Title: Cer 42:1

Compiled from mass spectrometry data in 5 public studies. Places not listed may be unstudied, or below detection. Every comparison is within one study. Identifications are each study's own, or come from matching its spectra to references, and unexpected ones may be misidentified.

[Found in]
* breast cancer cell lines (Homo sapiens) — 1 study
* neuroblastoma PDX-derived organoid cells (Homo sapiens) — 1 study
* blood plasma (Homo sapiens) — 1 study
* blood serum (Homo sapiens) — 1 study
* liver (Rattus norvegicus) — 1 study